**SHexCer 42:2;O2**

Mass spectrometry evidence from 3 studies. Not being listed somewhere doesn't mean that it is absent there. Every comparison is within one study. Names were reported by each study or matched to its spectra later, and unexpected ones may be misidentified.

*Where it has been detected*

- corpus callosum (Homo sapiens)  1 study
- trigeminal nerve (Mus musculus)  1 study
- brain (Mus musculus)  1 study
- skin (Mus musculus)  1 study